Title: High-fat versus control diet: serum metabolites of wild-type FVB mice

Wild-type FVB mice were fed either an obesogenic high-fat diet (60% of calories from fat, rich in saturated fat) or a purified control diet (10% fat) for 21 weeks. Serum was collected by cardiac puncture at 24 weeks of age and profiled by untargeted LC-MS/MS. This comparison shows the effect of diet alone, without the prostate oncogene.

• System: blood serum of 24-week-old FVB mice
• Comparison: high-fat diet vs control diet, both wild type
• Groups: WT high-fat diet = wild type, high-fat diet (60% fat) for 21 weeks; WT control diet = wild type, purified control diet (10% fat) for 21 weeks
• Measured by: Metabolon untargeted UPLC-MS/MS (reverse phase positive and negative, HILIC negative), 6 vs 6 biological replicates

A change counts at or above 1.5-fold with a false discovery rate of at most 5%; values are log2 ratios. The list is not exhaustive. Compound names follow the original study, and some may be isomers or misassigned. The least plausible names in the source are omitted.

Of 694 compounds tested, 36 were higher and 29 lower in “WT high-fat diet” than in “WT control diet”.

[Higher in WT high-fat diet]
• HexCer 18:1;O2/18:0 [+2.8, 6/6 agree, q=0.003]
• Cer 18:1;O2/18:0 (tentative) [+2.5, 6/6 agree, q=0.0005]
• 3-Ureidoisobutyric acid [+2.4, 6/6 agree, q=0.02]
• SM 38:0;O2 (tentative) [+2.4, 6/6 agree, q=0.02]
• Gly-Val [+2.2, 6/6 agree, q=0.02]
• gamma-Tocopherol or beta-Tocopherol [+2.1, 6/6 agree, q=0.006]
• SM 36:0;O2 (tentative) [+1.9, 6/6 agree, q=0.003]
• SM 18:0;O2/22:0 (tentative) [+1.8, 6/6 agree, q=0.003]
• 4-Guanidinobutanoic acid [+1.7, 6/6 agree, q=0.05]
• SM 37:1;O2 (tentative) [+1.6, 6/6 agree, q=0.002]
• SM 38:1;O2 (tentative) [+1.6, 6/6 agree, q=0.003]
• Mannonic acid (tentative) [+1.5, 6/6 agree, q=0.01]
• Cholic acid [+1.4, 6/6 agree, q=0.02]
• S-Methylglutathione [+1.4, 6/6 agree, q=0.008]
• 3-Ureidopropionic acid [+1.3, 6/6 agree, q=0.003]
• SM 35:1;O2 [+1.3, 6/6 agree, q=0.002]
• N1-Methyl-2-pyridone-5-carboxamide [+1.3, 6/6 agree, q=0.03]
• SM 18:1;O2/18:0 [+1.3, 6/6 agree, q=0.002]
• SM 18:2;O2/24:2 (tentative) [+1.3, 6/6 agree, q=0.003]
• SM 18:2;O2/18:1 (tentative) [+1.2, 6/6 agree, q=0.003]
• Glutathione disulfide [+1.2, 6/6 agree, q=0.05]
• LPA 20:4 [+1.1, 6/6 agree, q=0.02]
• FA 12:1 (tentative) [+1.1, 6/6 agree, q=0.03]
• SM 18:1;O2/18:1 or SM 18:2;O2/18:0 [+1.0, 6/6 agree, q=0.003]
• CAR 20:2 (tentative) [+0.9, 6/6 agree, q=0.003]
• FAD [+0.9, 6/6 agree, q=0.02]
• SM 18:0;O2/16:0 (tentative) [+0.8, 6/6 agree, q=0.02]
• Sphinganine 1-phosphate [+0.7, 6/6 agree, q=0.05]
• CAR 18:0 [+0.7, 6/6 agree, q=0.02]
• Indole-3-acetic acid [+0.7, 6/6 agree, q=0.05]
• SM 18:1;O2/22:0 (tentative) [+0.7, 6/6 agree, q=0.03]
• Stearoyl ethanolamide [+0.6, 6/6 agree, q=0.02]
• 3-Hydroxy-3-methylglutaric acid [+0.6, 6/6 agree, q=0.05]
• PC 16:0_18:0 [+0.6, 6/6 agree, q=0.03]
• SM 38:2;O2 (tentative) [+0.6, 6/6 agree, q=0.05]
• PC 18:0_20:4 [+0.6, 6/6 agree, q=0.02]

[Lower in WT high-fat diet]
• DG 34:3 (tentative) [-2.4, 2/2 agree, q=0.02]
• 3-Hydroxystearic acid [-2.3, 6/6 agree, q=0.001]
• MG 16:1 (tentative) [-1.9, 6/6 agree, q=0.005]
• 2-Hydroxydecanedioic acid [-1.6, 6/6 agree, q=0.02]
• Palmitoleic acid [-1.5, 5/6 agree, q=0.02]
• DG 18:1_18:1 (tentative) [-1.3, 5/6 agree, q=0.05]
• 3-Hydroxyhexadecanoic acid [-1.3, 6/6 agree, q=0.005]
• Myristic acid [-1.3, 6/6 agree, q=0.02]
• FA 12:1 [-1.2, 6/6 agree, q=0.02]
• 1,5-Anhydroglucitol [-1.2, 6/6 agree, q=0.004]
• PC 16:0_16:1 (tentative) [-1.1, 6/6 agree, q=0.001]
• Equol sulfate [-1.1, 6/6 agree, q=0.02]
• LPC 16:1 (tentative) [-1.1, 6/6 agree, q=0.002]
• PE 16:0_18:1 [-1.0, 5/6 agree, q=0.05]
• Campesterol [-1.0, 6/6 agree, q=0.01]
• CAR 6:0 [-1.0, 6/6 agree, q=0.05]
• 16-Hydroxyhexadecanoic acid [-0.9, 6/6 agree, q=0.02]
• Methionine sulfoxide [-0.9, 6/6 agree, q=0.008]
• PC 18:1_18:1 [-0.9, 2/2 agree, q=0.03]
• PI 18:1_20:4 (tentative) [-0.8, 6/6 agree, q=0.02]
• Isocaproylglycine [-0.8, 6/6 agree, q=0.03]
• DG 16:0_18:2 (tentative) [-0.8, 6/6 agree, q=0.04]
• Bilirubin [-0.8, 6/6 agree, q=0.05]
• PC 14:0_16:0 [-0.7, 6/6 agree, q=0.002]
• PC 18:2_18:3 (tentative) [-0.7, 6/6 agree, q=0.05]
• Carnitine [-0.7, 6/6 agree, q=0.02]
• PI 16:0_20:4 (tentative) [-0.7, 6/6 agree, q=0.01]
• Glutaric acid [-0.6, 6/6 agree, q=0.05]
• PI 16:0_18:2 [-0.6, 6/6 agree, q=0.05]

Sphingomyelins and ceramides with saturated chains rise on the high-fat diet. Palmitoleic and myristic acid, which are typical products of de novo lipogenesis, fall, as does 1,5-anhydroglucitol, a compound whose serum level drops when blood glucose is high. Some changes, such as those in tocopherols, campesterol and equol sulfate, probably reflect differences in the ingredients of the two diets rather than host metabolism.